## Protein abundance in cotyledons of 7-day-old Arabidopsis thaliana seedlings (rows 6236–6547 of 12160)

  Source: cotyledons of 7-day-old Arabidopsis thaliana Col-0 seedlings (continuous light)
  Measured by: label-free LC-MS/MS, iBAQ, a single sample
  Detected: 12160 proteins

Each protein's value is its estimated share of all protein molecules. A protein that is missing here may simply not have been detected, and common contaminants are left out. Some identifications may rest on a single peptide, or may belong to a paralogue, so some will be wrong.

  Berberine bridge enzyme-like 8 (At1g30700)	4.1 ppm
  Uncharacterized protein At1g05430 (At1g05430)	4.1 ppm
  Uncharacterized protein At2g24330 (At2g24330)	4.1 ppm
  Pre-mRNA-processing protein 40B (PRP40B)	4.1 ppm
  Pentatricopeptide repeat-containing protein At1g10270 (GRP23)	4.1 ppm
  ERAD-associated E3 ubiquitin-protein ligase HRD1A (HRD1A)	4.1 ppm
  Dynein light chain (At1g23220)	4.1 ppm
  Membrin-11 (MEMB11)	4.1 ppm
  Protein DGS1, mitochondrial (DGS1)	4.1 ppm
  Beta-amylase 6 (BAM6)	4.1 ppm
  Exosome complex exonuclease RRP44 homolog A (RRP44A)	4.1 ppm
  Probable magnesium transporter NIPA4 (At1g71900)	4.1 ppm
  LRR receptor-like serine/threonine-protein kinase GHR1 (GHR1)	4.1 ppm
  Probable choline kinase 3 (At4g09760)	4 ppm
  Putative BPI/LBP family protein At1g04970 (At1g04970)	4 ppm
  rRNA biogenesis protein RRP5 (RRP5)	4 ppm
  Hexosyltransferase GAUT11 (GAUT11)	4 ppm
  AT5G04750	4 ppm
  ABC transporter C family member 2 (ABCC2)	4 ppm
  Subtilisin-like protease SBT1.5 (SBT1.5)	4 ppm
  Uncharacterized protein (At5g19151)	4 ppm
  Nucleoside hydrolase 3 (NSH3)	4 ppm
  NAD(P)-binding Rossmann-fold superfamily protein (At5g02540)	4 ppm
  L-type lectin-domain containing receptor kinase S.1 (LECRKS1)	4 ppm
  D-aminoacyl-tRNA deacylase (At4g18460)	4 ppm
  Uncharacterized protein (At1g55265)	4 ppm
  UDP-N-acetylglucosamine transferase subunit ALG14 (At4g18230)	4 ppm
  Beclin-1-like protein (ATG6)	4 ppm
  Phosphatidate cytidylyltransferase 2 (CDS2)	4 ppm
  Varicose-related protein (VCR)	4 ppm
  At1g05070/T7A14_6 (At1g05070)	4 ppm
  Uncharacterized protein (At2g16460)	4 ppm
  Embryogenesis-like protein (EML)	4 ppm
  Transcription factor MYB94 (MYB94)	4 ppm
  DNA helicase (At2g03270)	4 ppm
  RCc3-like protein (At4g22490)	4 ppm
  Transcription elongation factor TFIIS (TFIIS)	4 ppm
  Sugar transporter ERD6-like 7 (At2g48020)	4 ppm
  ABC transporter B family member 4 (ABCB4)	4 ppm
  Subtilisin-like protease SBT4.1 (SBT4.1)	4 ppm
  Probable xyloglucan endotransglucosylase/hydrolase protein 16 (XTH16)	4 ppm
  Calmodulin-binding receptor-like cytoplasmic kinase 2 (CRCK2)	4 ppm
  Chromosome-partitioning protein, putative (DUF639) (At1g71240)	4 ppm
  D-aminoacid aminotransferase-like PLP-dependent enzymes superfamily protein (At3g54970)	4 ppm
  Anaphase-promoting complex subunit 7 (APC7)	4 ppm
  UDP-glycosyltransferase 71D1 (UGT71D1)	4 ppm
  Probable beta-1,4-xylosyltransferase IRX10 (IRX10)	4 ppm
  Pre-mRNA-splicing factor SPF27 homolog (MOS4)	4 ppm
  (thale cress) hypothetical protein (At4g28210)	4 ppm
  Protein BRASSINAZOLE-RESISTANT 2 (BZR2)	4 ppm
  Phospholipid scramblase (At2g04940)	4 ppm
  Histone-lysine N-methyltransferase ASHR2 (ASHR2)	4 ppm
  U-box domain-containing protein 44 (PUB44)	4 ppm
  Probable inactive beta-glucosidase 25 (BGLU25)	4 ppm
  Filament-like plant protein 6 (FPP6)	4 ppm
  RNA-binding KH domain-containing protein (At5g50940)	4 ppm
  Uncharacterized protein (At1g24160)	4 ppm
  Protein PLASTID REDOX INSENSITIVE 2, chloroplastic (PRIN2)	4 ppm
  Large ribosomal subunit protein bL28m (At4g31460)	4 ppm
  Cytochrome B5-like protein (CB5LP)	4 ppm
  Acyl carrier protein 1, mitochondrial (MTACP1)	4 ppm
  Large ribosomal subunit protein uL2my, C-terminal part (RPL2-C)	3.9 ppm
  Putative ankyrin (At2g03430)	3.9 ppm
  Chromophore lyase CRL, chloroplastic (CRL)	3.9 ppm
  Uncharacterized protein At2g23090 (At2g23090)	3.9 ppm
  Zinc finger A20 and AN1 domain-containing stress-associated protein 2 (SAP2)	3.9 ppm
  Protein CASP (CASP)	3.9 ppm
  (thale cress) hypothetical protein (At4g36500)	3.9 ppm
  1,4-alpha-glucan-branching enzyme 3, chloroplastic/amyloplastic (SBE3)	3.9 ppm
  S-adenosyl-L-methionine-dependent methyltransferases superfamily protein (At5g44600)	3.9 ppm
  Uncharacterized protein (At1g07470)	3.9 ppm
  tRNA ligase 1 (RNL)	3.9 ppm
  Peroxisomal adenine nucleotide carrier 1 (PNC1)	3.9 ppm
  AT1G77420	3.9 ppm
  AT1G79070	3.9 ppm
  Beta-1,2-xylosyltransferase (XYLT)	3.9 ppm
  Transcription initiation factor TFIID subunit 15 (TAF15)	3.9 ppm
  Ammonium transporter 1 member 1 (AMT1-1)	3.9 ppm
  Intermediate cleaving peptidase 55, mitochondrial (ICP55)	3.9 ppm
  Leucoanthocyanidin dioxygenase (LDOX)	3.9 ppm
  At5g04070 (At5g04070)	3.9 ppm
  Probable LRR receptor-like serine/threonine-protein kinase At1g06840 (At1g06840)	3.9 ppm
  Protein AIG2 A (AIG2A)	3.9 ppm
  SNARE-interacting protein KEULE (KEU)	3.9 ppm
  non-specific serine/threonine protein kinase (At4g35500)	3.9 ppm
  AT4G18070 protein (At4g18070)	3.9 ppm
  Alpha/beta-Hydrolases superfamily protein (At5g18630)	3.9 ppm
  Protein RISC-INTERACTING CLEARING 3'-5' EXORIBONUCLEASE 2 (RICE2)	3.9 ppm
  NADH dehydrogenase [ubiquinone] 1 beta subcomplex subunit 8, mitochondrial (At5g47570)	3.9 ppm
  Internal alternative NAD(P)H-ubiquinone oxidoreductase A1, mitochondrial (NDA1)	3.9 ppm
  Vacuolar protein sorting-associated protein 25 (VPS25)	3.9 ppm
  Cysteine-rich receptor-like protein kinase 17 (CRK17)	3.9 ppm
  Small ribosomal subunit protein uS9y (RPS16B)	3.9 ppm
  Glucan endo-1,3-beta-glucosidase 14 (At2g27500)	3.9 ppm
  Cellulose synthase-like protein G3 (CSLG3)	3.9 ppm
  Peptidyl-prolyl cis-trans isomerase CYP21-3, mitochondrial (CYP21-3)	3.9 ppm
  Protein kinase domain-containing protein (At2g31800)	3.9 ppm
  Factor of DNA methylation 1 (FDM1)	3.9 ppm
  Small nuclear ribonucleoprotein family protein (At4g18372)	3.9 ppm
  Probable inactive histone-lysine N-methyltransferase SUVR2 (SUVR2)	3.9 ppm
  RRM domain-containing protein (At2g46780)	3.9 ppm
  F20B17.17 (At1g79740)	3.9 ppm
  UDP-glucuronate 4-epimerase 4 (GAE4)	3.9 ppm
  Dicarboxylate transporter 2.2, chloroplastic (DIT2-2)	3.9 ppm
  Heavy metal-associated isoprenylated plant protein 25 (HIPP25)	3.9 ppm
  POLA2	3.9 ppm
  4-coumarate--CoA ligase 2 (4CL2)	3.9 ppm
  Squalene epoxidase 6 (SQE6)	3.9 ppm
  Large ribosomal subunit protein mL101 (rPPR4) (At1g60770)	3.9 ppm
  Adenylate kinase 1, chloroplastic (ADK)	3.9 ppm
  Axial regulator YABBY 5 (YAB5)	3.9 ppm
  Glutaredoxin domain-containing protein (At5g58530)	3.9 ppm
  Lysophospholipid acyltransferase 2 (LPCAT2)	3.9 ppm
  Uncharacterized protein (At4g29700)	3.9 ppm
  AT1G55140	3.9 ppm
  Serine/threonine-protein kinase STY13 (STY13)	3.9 ppm
  Transcription factor GTE4 (GTE4)	3.9 ppm
  Lysine-specific demethylase JMJ21 (JMJ21)	3.9 ppm
  DNA N(6)-methyladenine demethylase ALKBH1A (ALKBH1A)	3.9 ppm
  E3 ubiquitin-protein ligase RNF170-like protein (DUF 1232) (At1g72175)	3.9 ppm
  pFDCC methylesterase MES16 (MES16)	3.9 ppm
  F3F19.21 protein (At1g13190)	3.8 ppm
  Pentatricopeptide repeat-containing protein At5g59600 (PCMP-E1)	3.8 ppm
  CYP96A1	3.8 ppm
  Pseudouridine synthase family protein (At3g04820)	3.8 ppm
  Protein SMAX1-LIKE 2 (SMXL2)	3.8 ppm
  DNL-type domain-containing protein (At3g54826)	3.8 ppm
  Cytochrome P450 like protein (At4g37310)	3.8 ppm
  Auxin efflux carrier component 4 (PIN4)	3.8 ppm
  KH domain-containing protein At5g56140 (At5g56140)	3.8 ppm
  U2 small nuclear ribonucleoprotein B'' 2 (At1g06960)	3.8 ppm
  ATPase family AAA domain-containing protein FIGL1 (FIGL1)	3.8 ppm
  RRM domain-containing protein (At4g36960)	3.8 ppm
  DEAD-box ATP-dependent RNA helicase 46 (RH46)	3.8 ppm
  ATARLB1	3.8 ppm
  MAG2-interacting protein 2 (MIP2)	3.8 ppm
  Vesicle-associated protein 2-2 (PVA22)	3.8 ppm
  Uncharacterized protein AT4g09340 (At4g09340)	3.8 ppm
  Transcription factor bHLH79 (BHLH79)	3.8 ppm
  (thale cress) hypothetical protein (At5g53310)	3.8 ppm
  Stress up-regulated Nod 19 protein (At5g61820)	3.8 ppm
  Protein MAIN-LIKE 1 (MAIL1)	3.8 ppm
  Metal-nicotianamine transporter YSL1 (YSL1)	3.8 ppm
  Protein NBR1 homolog (NBR1)	3.8 ppm
  Uncharacterized protein AT4g01210 (At4g01210)	3.8 ppm
  AT3G15480	3.8 ppm
  Bifunctional inhibitor/plant lipid transfer protein/seed storage helical domain-containing protein (At5g48490)	3.8 ppm
  Transcriptional regulator family protein (At1g29220)	3.8 ppm
  Ribose-phosphate pyrophosphokinase 2, chloroplastic (PRS2)	3.8 ppm
  Actin-related protein 9 (ARP9)	3.8 ppm
  At1g62730 (At1g62730)	3.8 ppm
  Probable methyltransferase PMT25 (At2g34300)	3.8 ppm
  Uncharacterized protein (At3g52070)	3.8 ppm
  1-aminocyclopropane-1-carboxylate oxidase homolog 10 (At5g43450)	3.8 ppm
  Serine/threonine-protein kinase 54 (CBC1)	3.8 ppm
  Cationic amino acid transporter 8, vacuolar (CAT8)	3.8 ppm
  DEAD-box ATP-dependent RNA helicase 28 (RH28)	3.8 ppm
  Nuclear pore complex protein NUP96 (NUP96)	3.8 ppm
  Chloroplast protein FOR GROWTH AND FERTILITY 2 (CGF2)	3.8 ppm
  E3 ubiquitin-protein ligase PRT6 (PRT6)	3.8 ppm
  21.7 kDa class VI heat shock protein (HSP21.7)	3.8 ppm
  Metallo-hydrolase/oxidoreductase superfamily protein (At1g25375)	3.8 ppm
  CHD3-type chromatin-remodeling factor PICKLE (PKL)	3.8 ppm
  PRA1 family protein A1 (PRA1A1)	3.8 ppm
  DNA replication licensing factor MCM2 (MCM2)	3.8 ppm
  Ferredoxin-2, chloroplastic (FD2)	3.8 ppm
  FAD-binding protein (At3g49645)	3.8 ppm
  Uncharacterized protein (At1g06510)	3.8 ppm
  At1g52870/F14G24_14 (At1g52870)	3.8 ppm
  Kunitz trypsin inhibitor 1 (KTI1)	3.8 ppm
  Importin subunit alpha-6 (IMPA6)	3.8 ppm
  Chromatin structure-remodeling complex protein SYD (SYD)	3.8 ppm
  WD-40 repeat-containing protein MSI3 (MSI3)	3.7 ppm
  Cytokinin dehydrogenase 2 (CKX2)	3.7 ppm
  Alpha-aminoadipic semialdehyde synthase (LKR/SDH)	3.7 ppm
  UPF0235 protein At5g63440 (At5g63440)	3.7 ppm
  Protein TRANSPARENT TESTA 9 (TT9)	3.7 ppm
  ARM repeat superfamily protein (At3g56210)	3.7 ppm
  E3 ubiquitin-protein ligase HOS1 (HOS1)	3.7 ppm
  Uncharacterized protein AT4g17940 (At4g17940)	3.7 ppm
  Protein OSB2, chloroplastic (OSB2)	3.7 ppm
  Defective in cullin neddylation protein (At3g12760)	3.7 ppm
  SMP-LTD domain-containing protein (At1g73200)	3.7 ppm
  Glycoside hydrolase family 19 catalytic domain-containing protein (At4g01700)	3.7 ppm
  (thale cress) hypothetical protein (At3g51580)	3.7 ppm
  WD repeat-containing protein DWA2 (DWA2)	3.7 ppm
  Protein LIKE COV 2 (LCV2)	3.7 ppm
  DEK domain-containing chromatin-associated protein 1 (DEK1)	3.7 ppm
  ABC1 atypical kinase-like domain-containing protein (At2g39190)	3.7 ppm
  Glucan endo-1,3-beta-glucosidase 12 (At4g29360)	3.7 ppm
  xyloglucan O-acetyltransferase 2 (AXY4L)	3.7 ppm
  Multiprotein-bridging factor 1a (MBF1A)	3.7 ppm
  Probable protein phosphatase 2C 40 (At3g16560)	3.7 ppm
  Pectinesterase 2 (PME2)	3.7 ppm
  GDSL esterase/lipase At2g19010 (At2g19010)	3.7 ppm
  Carlactonoate CLA methyltransferase (CLAMT)	3.7 ppm
  Putative chloride channel-like protein CLC-g (CLC-G)	3.7 ppm
  Exportin-1/Importin-beta-like domain-containing protein (At1g12930)	3.7 ppm
  Calcium-binding protein CML24 (CML24)	3.7 ppm
  At3g55605 (At3g55605)	3.7 ppm
  Large ribosomal subunit protein uL15x (RPL27AC)	3.7 ppm
  Iron-sulfur protein required for NADH dehydrogenase, mitochondrial (INDH)	3.7 ppm
  Amino-terminal region of chorein (At3g20720)	3.7 ppm
  Protein SWEETIE (SWEETIE)	3.7 ppm
  Copper ion binding protein (At4g21140)	3.7 ppm
  Tryptophan aminotransferase-related protein 2 (TAR2)	3.7 ppm
  Protein THYLAKOID ASSEMBLY 8, chloroplastic (THA8)	3.7 ppm
  Uncharacterized protein (At5g23490)	3.7 ppm
  rRNA (cytosine-C(5))-methyltransferase NOP2C (NOP2C)	3.7 ppm
  (thale cress) hypothetical protein (At1g11090)	3.7 ppm
  Uncharacterized protein At2g34160 (At2g34160)	3.7 ppm
  DNA polymerase II subunit B4 (NF-YB11)	3.7 ppm
  Alpha N-terminal protein methyltransferase 1 (At5g44450)	3.7 ppm
  Vacuolar protein sorting-associated protein 24 homolog 1 (VPS24-1)	3.7 ppm
  Probable glucose-1-phosphate adenylyltransferase large subunit, chloroplastic (At2g21590)	3.7 ppm
  GDP-Man:Man(3)GlcNAc(2)-PP-Dol alpha-1,2-mannosyltransferase (ALG11)	3.7 ppm
  Xylulose 5-phosphate/phosphate translocator, chloroplastic (XPT)	3.7 ppm
  (thale cress) hypothetical protein (At2g40230)	3.7 ppm
  Protein ALTERED PHOSPHATE STARVATION RESPONSE 1 (APSR1)	3.7 ppm
  Xyloglucan endotransglucosylase/hydrolase protein 22 (XTH22)	3.7 ppm
  AT5G64420	3.7 ppm
  Elongator complex protein 2 (ELP2)	3.7 ppm
  Calcineurin B-like protein 10 (CBL10)	3.7 ppm
  Protein trichome birefringence-like 12 (TBL12)	3.7 ppm
  Probable pre-mRNA-splicing factor ATP-dependent RNA helicase DEAH4 (At1g27900)	3.7 ppm
  Alpha-1,3/1,6-mannosyltransferase ALG2 (At1g78800)	3.6 ppm
  At2g19385 (At2g19385)	3.6 ppm
  Ubiquinol oxidase 4, chloroplastic/chromoplastic (AOX4)	3.6 ppm
  Mental retardation GTPase activating protein (At5g16030)	3.6 ppm
  UDP-glucuronic acid decarboxylase 5 (UXS5)	3.6 ppm
  Alanine--glyoxylate aminotransferase 2 homolog 2, mitochondrial (AGT3)	3.6 ppm
  Phosphorylase superfamily protein (At4g28940)	3.6 ppm
  Golgi SNAP receptor complex member 1-2 (GOS12)	3.6 ppm
  Ras-related protein RABA1g (RABA1G)	3.6 ppm
  Uncharacterized protein At5g11240 (At5g11240)	3.6 ppm
  3-oxo-5-alpha-steroid 4-dehydrogenase (DUF1295) (At1g18180)	3.6 ppm
  Transcriptional corepressor LEUNIG (LUG)	3.6 ppm
  Protein S-acyltransferase 8 (PAT08)	3.6 ppm
  Cyclin-T1-5 (CYCT1-5)	3.6 ppm
  GDSL esterase/lipase At5g55050 (At5g55050)	3.6 ppm
  Alpha/beta-Hydrolases superfamily protein (At5g49950)	3.6 ppm
  Probable glycosyltransferase STELLO1 (STL1)	3.6 ppm
  DNA-directed RNA polymerases II, IV and V subunit 10 (NRPB10)	3.6 ppm
  AT3G52660	3.6 ppm
  YTH domain-containing protein ECT3 (ECT3)	3.6 ppm
  Uncharacterized protein At4g11270 (At4g11270)	3.6 ppm
  Glycine-rich protein (At3g29075)	3.6 ppm
  Zinc finger FYVE domain protein (At2g25730)	3.6 ppm
  Branched-chain-amino-acid aminotransferase-like protein 2 (At5g27410)	3.6 ppm
  Probable serine/threonine-protein kinase PBL21 (PBL21)	3.6 ppm
  Defensin-like protein 183 (LCR19)	3.6 ppm
  (thale cress) hypothetical protein (At5g07900)	3.6 ppm
  RNA-binding (RRM/RBD/RNP motifs) family protein (At1g33470)	3.6 ppm
  E3 ubiquitin-protein ligase HAKAI homolog (HAKAI)	3.6 ppm
  Pentatricopeptide repeat-containing protein At1g03100, mitochondrial (At1g03100)	3.6 ppm
  CBS domain-containing protein CBSX6 (CBSX6)	3.6 ppm
  Cysteine protease XCP1 (XCP1)	3.6 ppm
  RHOMBOID-like protein 1 (RBL1)	3.6 ppm
  Ubiquitin-like domain-containing CTD phosphatase (At4g06599)	3.6 ppm
  Auxilin-related protein 2 (At4g12770)	3.6 ppm
  AT3g02420/F16B3_5 (At3g02420)	3.6 ppm
  Squalene epoxidase 5 (SQE5)	3.6 ppm
  Galacturonosyltransferase 8 (GAUT8)	3.6 ppm
  Probable 3-hydroxyisobutyrate dehydrogenase-like 3, mitochondrial (At1g71180)	3.6 ppm
  Delta(8)-fatty-acid desaturase 1 (SLD1)	3.6 ppm
  Uncharacterized protein At2g46560 (At2g46560)	3.6 ppm
  Serine/threonine-protein kinase EDR1 (EDR1)	3.6 ppm
  Serine/threonine-protein kinase SRK2C (SRK2C)	3.6 ppm
  Subtilisin-like protease (At2g33585)	3.6 ppm
  Cysteine-rich receptor-like protein kinase 40 (CRK40)	3.6 ppm
  Ubiquinol oxidase 1c, mitochondrial (AOX1C)	3.6 ppm
  Protein AUXIN SIGNALING F-BOX 3 (AFB3)	3.6 ppm
  Complex I assembly factor TIMMDC1, mitochondrial (At5g63000)	3.6 ppm
  DUF946 family protein (DUF946) (At2g44260)	3.6 ppm
  L-2-hydroxyglutarate dehydrogenase, mitochondrial (L2HGDH)	3.6 ppm
  Lysine-specific demethylase ELF6 (ELF6)	3.6 ppm
  AT5G45500	3.6 ppm
  FAM192A/Fyv6 N-terminal domain-containing protein (At3g62140)	3.6 ppm
  UDP-glucose 4-epimerase 5 (UGE5)	3.6 ppm
  Protein SHORT ROOT IN SALT MEDIUM 1 (RSA1)	3.6 ppm
  UDP-glycosyltransferase 91B1 (UGT91B1)	3.6 ppm
  Heat stress transcription factor A-1b (HSFA1B)	3.6 ppm
  Protein-tyrosine-phosphatase MKP1 (MKP1)	3.6 ppm
  AT3G42850	3.6 ppm
  Protein NOI4 (NOI4)	3.6 ppm
  Very-long-chain aldehyde decarbonylase CER3 (CER3)	3.6 ppm
  Vacuolar fusion protein CCZ1 homolog B (CCZ1B)	3.6 ppm
  Plant UBX domain-containing protein 2 (PUX2)	3.6 ppm
  2-oxoisovalerate dehydrogenase subunit beta 1, mitochondrial (BCDH BETA1)	3.5 ppm
  Nucleobase-ascorbate transporter 12 (NAT12)	3.5 ppm
  Protein OSB3, chloroplastic/mitochondrial (OSB3)	3.5 ppm
  protein-synthesizing GTPase (At2g18720)	3.5 ppm
  Potassium channel AKT6 (AKT6)	3.5 ppm
  Uncharacterized protein At5g66950 (At5g66950)	3.5 ppm
  Mediator of RNA polymerase II transcription subunit 30 (MED30)	3.5 ppm
  Pentatricopeptide repeat-containing protein At5g02830, chloroplastic (At5g02830)	3.5 ppm
  Calcium-dependent phosphotriesterase superfamily protein (At2g47370)	3.5 ppm
  Cytochrome P450 71A21 (CYP71A21)	3.5 ppm
  Pentatricopeptide repeat-containing protein At4g30825, chloroplastic (At4g30825)	3.5 ppm
  Probable NAD(P)H dehydrogenase (quinone) FQR1-like 1 (At4g27270)	3.5 ppm
  Glutathione S-transferase L1 (GSTL1)	3.5 ppm
  At1g30130 (At1g30130)	3.5 ppm
  Transcription factor PIL1 (PIL1)	3.5 ppm
  Peptidyl-prolyl cis-trans isomerase FKBP20-1 (FKBP20-1)	3.5 ppm
  Enoyl-CoA delta isomerase 1, peroxisomal (ECI1)	3.5 ppm
  La-related protein 1B (LARP1B)	3.5 ppm
  Radical S-adenosyl methionine domain-containing protein 1, mitochondrial (At5g63290)	3.5 ppm
  Metal-dependent protein hydrolase (At3g49320)	3.5 ppm
  Beta-1,4-xylosyltransferase IRX14 (IRX14)	3.5 ppm
  Chlorophyll a-b binding protein 7, chloroplastic (LHCB7)	3.5 ppm
  Probable receptor-like protein kinase At5g18500 (At5g18500)	3.5 ppm
  Calcium-dependent protein kinase 13 (CPK13)	3.5 ppm